== Lipids and metabolites annotated in plasma of control and HFpEF-model C57BL/6J mice (reversed-phase, positive ion mode) ==

Plasma from C57BL/6J mice on a control diet or on a high-fat diet that models heart failure with preserved ejection fraction (HFpEF) was extracted with methanol. The extract was separated by reversed-phase chromatography, which favours less polar compounds such as lipids, and analysed by mass spectrometry in positive ion mode. HFpEF is a form of heart failure in which the heart fills poorly despite normal pumping, and it is strongly linked to obesity and metabolic dysregulation. The list combines compounds annotated across both diet groups.

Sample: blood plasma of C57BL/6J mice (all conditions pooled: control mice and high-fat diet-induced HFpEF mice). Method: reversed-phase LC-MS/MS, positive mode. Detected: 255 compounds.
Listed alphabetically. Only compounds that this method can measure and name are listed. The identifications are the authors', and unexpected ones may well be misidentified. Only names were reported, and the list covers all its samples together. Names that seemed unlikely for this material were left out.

• 1-Methyladenosine
• 11-Dehydrocorticosterone
• 2-Aminobutyric acid
• 3-Methylhistidine
• 5'-Methylthioadenosine
• 7-Methylguanine
• Acetylglycine
• Ala-Lys
• Ala-Pro
• Arginine
• Biliverdin
• CAR 10:0
• CAR 10:1
• CAR 12:0
• CAR 12:1
• CAR 14:0
• CAR 14:0;OH
• CAR 14:1
• CAR 14:2
• CAR 16:0
• CAR 16:0;OH
• CAR 16:1
• CAR 16:2
• CAR 18:0
• CAR 18:1
• CAR 18:2
• CAR 2:0
• CAR 3:0
• CAR 4:0
• CAR 4:0;OH
• CAR 5:0
• CAR 5:0;OH
• CAR 6:0
• CAR 8:0
• Carnitine
• CE 16:0
• CE 18:1
• CE 18:2
• CE 22:6
• Cer 18:0;O2/22:0
• Cer 18:0;O2/24:0
• Cer 18:1;O2/16:0
• Cer 18:1;O2/18:0
• Cer 18:1;O2/20:0
• Cer 18:1;O2/22:0
• Cer 18:1;O2/23:0
• Cer 18:1;O2/24:0
• Cer 18:1;O2/24:1
• Coenzyme Q9
• Corticosterone
• Daidzein 4'-O-glucuronide
• Desaminotyrosine
• DG 16:0_20:4
• DG 18:0_18:0
• DG 18:0_18:2
• DG 18:1_18:1
• DG 18:1_18:2
• DG 18:1_20:4
• DG 18:2_18:2
• Dimethylarginine
• Dimethylglycine
• gamma-Glu-Phe
• Genistein 4'-O-glucuronide
• Glycerophosphocholine
• Indole-3-acetic acid
• Isoleucine
• Kynurenine
• Leucine
• LPC 14:0
• LPC 15:0
• LPC 16:0
• LPC 16:1
• LPC 17:0
• LPC 18:0
• LPC 18:1
• LPC 18:2
• LPC 18:3
• LPC 20:0
• LPC 20:1
• LPC 20:2
• LPC 20:3
• LPC 20:4
• LPC 20:5
• LPC 22:0
• LPC 22:4
• LPC 22:5
• LPC 22:6
• LPC O-16:0
• LPC O-18:0
• LPC O-18:1
• LPE 16:0
• LPE 16:1
• LPE 18:0
• LPE 18:1
• LPE 18:2
• LPE 20:4
• LPE 22:6
• LPE P-16:0
• Methionine
• MG 16:0
• MG 18:1
• N2,N2-Dimethylguanosine
• N6,N6,N6-Trimethyllysine
• Palmitoylethanolamide
• PC O-16:0_16:1
• PC O-16:0_18:2
• PC O-16:1_20:4
• PC O-18:0_18:1
• PC O-18:0_20:4
• PC O-18:0_22:6
• PC O-18:1_18:2
• PC O-18:1_20:4
• PE P-16:0_20:4
• PE P-16:0_22:4
• PE P-16:0_22:5
• PE P-16:0_22:6
• PE P-18:0_18:2
• PE P-18:0_20:4
• PE P-18:0_22:4
• PE P-18:0_22:5
• PE P-18:0_22:6
• PE P-18:1_18:2
• PE P-18:1_20:4
• PE P-18:1_22:6
• Phenylalanine
• Pro-Ala
• Pro-Hyp
• Pro-Phe
• Riboflavin
• S1P 18:0;O2
• Ser-Pro
• Ser-Val
• Serotonin
• SM 18:0;O2/16:0
• SM 18:0;O2/18:0
• SM 18:1;O2/14:0
• SM 18:1;O2/15:0
• SM 18:1;O2/16:0
• SM 18:1;O2/16:1
• SM 18:1;O2/17:0
• SM 18:1;O2/18:0
• SM 18:1;O2/18:1
• SM 18:1;O2/20:1
• SM 18:1;O2/22:0
• SM 18:1;O2/22:1
• SM 18:1;O2/23:0
• SM 18:1;O2/23:1
• SPB 18:0;O2
• SPB 18:1;O2
• Stachydrine
• TG 14:0_16:0_16:0
• TG 14:0_16:0_16:1
• TG 14:0_16:0_18:1
• TG 14:0_16:0_18:2
• TG 14:0_16:1_18:1
• TG 14:0_16:1_18:2
• TG 14:0_18:0_18:1
• TG 14:0_18:0_18:2
• TG 14:0_18:2_18:2
• TG 15:0_16:0_18:1
• TG 15:0_16:0_18:2
• TG 15:0_18:1_18:2
• TG 16:0_16:0_16:0
• TG 16:0_16:0_16:1
• TG 16:0_16:0_18:0
• TG 16:0_16:0_18:1
• TG 16:0_16:0_20:4
• TG 16:0_16:0_22:6
• TG 16:0_16:1_16:1
• TG 16:0_16:1_18:1
• TG 16:0_16:1_18:2
• TG 16:0_16:1_18:3
• TG 16:0_16:1_20:4
• TG 16:0_16:1_22:6
• TG 16:0_17:0_18:1
• TG 16:0_18:0_18:0
• TG 16:0_18:0_18:1
• TG 16:0_18:0_18:2
• TG 16:0_18:0_20:4
• TG 16:0_18:0_22:6
• TG 16:0_18:1_18:1
• TG 16:0_18:1_18:2
• TG 16:0_18:1_20:1
• TG 16:0_18:1_20:2
• TG 16:0_18:1_20:4
• TG 16:0_18:1_22:4
• TG 16:0_18:1_22:5
• TG 16:0_18:1_22:6
• TG 16:0_18:2_18:2
• TG 16:0_18:2_18:3
• TG 16:0_18:2_20:1
• TG 16:0_18:2_20:4
• TG 16:0_18:2_20:5
• TG 16:0_18:2_22:6
• TG 16:0_20:4_22:5
• TG 16:0_20:4_22:6
• TG 16:0_22:5_22:6
• TG 16:0_22:6_22:6
• TG 16:1_16:1_18:1
• TG 16:1_16:1_18:2
• TG 16:1_16:1_18:3
• TG 16:1_18:1_18:1
• TG 16:1_18:1_18:2
• TG 16:1_18:1_18:3
• TG 16:1_18:1_20:3
• TG 16:1_18:1_20:5
• TG 16:1_18:1_22:6
• TG 16:1_18:2_18:2
• TG 16:1_18:2_18:3
• TG 16:1_18:2_22:6
• TG 16:1_18:3_20:4
• TG 17:0_18:1_18:2
• TG 18:0_18:0_18:0
• TG 18:0_18:0_18:1
• TG 18:0_18:1_18:1
• TG 18:0_18:1_18:2
• TG 18:0_18:1_20:1
• TG 18:0_18:1_20:3
• TG 18:0_18:1_20:4
• TG 18:0_18:1_22:4
• TG 18:0_18:1_22:6
• TG 18:0_18:2_20:1
• TG 18:0_18:2_20:2
• TG 18:0_18:2_20:3
• TG 18:0_18:2_20:4
• TG 18:0_18:2_22:6
• TG 18:0_20:4_22:6
• TG 18:1_18:1_18:1
• TG 18:1_18:1_18:2
• TG 18:1_18:1_20:1
• TG 18:1_18:1_22:4
• TG 18:1_18:1_22:5
• TG 18:1_18:1_22:6
• TG 18:1_18:2_18:2
• TG 18:1_18:2_18:3
• TG 18:1_18:2_20:1
• TG 18:1_18:2_20:2
• TG 18:1_18:2_20:4
• TG 18:1_18:2_22:4
• TG 18:1_18:2_22:5
• TG 18:1_18:2_22:6
• TG 18:1_20:4_22:6
• TG 18:1_22:5_22:6
• TG 18:2_18:2_18:3
• TG 18:2_18:2_20:1
• TG 18:2_18:2_20:2
• TG 18:2_18:2_22:4
• TG 18:2_18:2_22:6
• TG 18:2_18:3_18:3
• TG 18:2_20:4_20:4
• TG 18:2_22:5_22:6
• Thymine
• Thyroxine
• Urea
• Urocanic acid

Lipids make up most of the annotations. They include many triglycerides, acylcarnitines from acetyl (CAR 2:0) to long-chain species, lysophosphatidylcholines, plasmalogen phosphatidylethanolamines, sphingomyelins and ceramides. The soy isoflavone glucuronides of daidzein and genistein, and stachydrine, most likely come from plant components of the chow. Corticosterone, the main glucocorticoid in rodents, and coenzyme Q9, the predominant ubiquinone in mice, are also among the names.